== PE P-18:1_20:4 ==

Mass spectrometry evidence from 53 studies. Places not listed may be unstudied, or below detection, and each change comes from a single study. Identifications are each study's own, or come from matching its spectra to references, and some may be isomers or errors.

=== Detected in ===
  blood plasma (Homo sapiens): 4 studies
  liver (Mus musculus): 4 studies
  blood serum (Homo sapiens): 2 studies
  blood plasma (Mus musculus): 2 studies
  skin (Mus musculus): 2 studies
  brain (Mus musculus): 2 studies
  coelomic fluid (Azumapecten farreri): 1 study
  blood plasma (Canis lupus familiaris): 1 study
  lung (Canis lupus familiaris): 1 study
  lung (Canis lupus familiaris with Toxocara canis): 1 study
  HCT116 cells (Homo sapiens): 1 study
  vagina (Homo sapiens): 1 study
  iPSC-derived brain organoids (Homo sapiens): 1 study
  NCI-H460 cells (Homo sapiens): 1 study
  HEC-1-B cells (Homo sapiens): 1 study
  left atrial appendage (Homo sapiens): 1 study
  breast milk (Homo sapiens): 1 study
  786-O xenograft tumor (Homo sapiens with Mus musculus): 1 study
  cortical organoids (Homo sapiens): 1 study
  SH-SY5Y cells (Homo sapiens): 1 study
  saliva (Homo sapiens): 1 study
  meningioma (Homo sapiens): 1 study
  MRC-5 cells (Homo sapiens): 1 study
  MRC-5 cells (Homo sapiens with Human betaherpesvirus 5): 1 study
  follicular fluid (Homo sapiens): 1 study
  cerebral cortex (Homo sapiens): 1 study
  corpus callosum (Homo sapiens): 1 study
  PANC-1 cells (Homo sapiens): 1 study
  SW1990 cells (Homo sapiens): 1 study
  gastrocnemius muscle (Mus musculus): 1 study
  striatum (Mus musculus): 1 study
  EO771 cells (Mus musculus): 1 study
  skin wound (Mus musculus): 1 study
  colon (Mus musculus): 1 study
  C2C12 cells (Mus musculus): 1 study
  hepatocytes (Mus musculus): 1 study
  cecal contents (Mus musculus): 1 study
  colorectal tumor (Mus musculus): 1 study
  kidney (Mus musculus): 1 study
  cerebral cortex (Mus musculus): 1 study
  retina (Mus musculus): 1 study
  colon contents (Mus musculus): 1 study
  colon contents (Mus musculus with Trichinella spiralis): 1 study
  blood serum (Rattus norvegicus): 1 study
  blood serum (Sus scrofa): 1 study
  backfat (Sus scrofa): 1 study
  liver (Sus scrofa): 1 study
  blubber (Tursiops truncatus): 1 study

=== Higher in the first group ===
  palmitoleic acid (5 µM, 2 days) vs DMSO [mouse EO771 breast cancer cells]: 2.3x (n=3)

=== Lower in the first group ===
  fatal vs asymptomatic COVID-19 [serum of adult COVID-19 patients without major comorbidities]: 2.1x (n=16)
  PEX3 knockout vs non-targeting control, both uninfected [human MRC-5 lung fibroblasts]: 1.8x (n=3)
  PEX3 knockout vs non-targeting control, both HCMV-infected [human MRC-5 lung fibroblasts]: 1.7x (n=3)
  1 µM IKE vs DMSO (24 h) [human SU-DHL-6 diffuse large B cell lymphoma cells]: 1.7x (n=3)